## Small-particle (0.2–0.7 µm) metabolites in the upper 150 m of the western Atlantic Ocean

Seawater from the surface down to the deep chlorophyll maximum was collected at stations on North and South Atlantic cruises. It was passed first through a glass-fibre (GF/F) filter and then through a 0.2 µm filter, so the second filter holds the smallest cells, such as picocyanobacteria and heterotrophic bacteria that slip through the first. A targeted tandem mass spectrometry method, calibrated against authentic standards, measured a fixed panel of vitamins, amino acids, nucleobases, osmolytes and pathway intermediates, expressed per volume of seawater.

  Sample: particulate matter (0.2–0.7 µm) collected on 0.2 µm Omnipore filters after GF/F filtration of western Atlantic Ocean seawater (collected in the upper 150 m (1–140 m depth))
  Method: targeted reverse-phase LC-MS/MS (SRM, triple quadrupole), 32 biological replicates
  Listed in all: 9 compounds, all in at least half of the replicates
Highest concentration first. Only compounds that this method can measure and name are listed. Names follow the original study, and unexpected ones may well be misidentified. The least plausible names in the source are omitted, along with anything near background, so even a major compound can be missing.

molecule,seen_in
Glutamic acid,24/32
Dimethylsulfoniopropionate,32/32
Betaine,29/32
AMP,27/32
Guanine,21/32
Adenosine,19/32
Phenylalanine,32/32
Tryptophan,23/32
5'-Methylthioadenosine,29/32

Glutamate, dimethylsulfoniopropionate (DMSP) and glycine betaine lead the list. All three are compatible solutes that marine microbes use against salinity stress, and DMSP is made mainly by phytoplankton. The panel is small and targeted, so the ranking covers only the compounds that were measured and detected.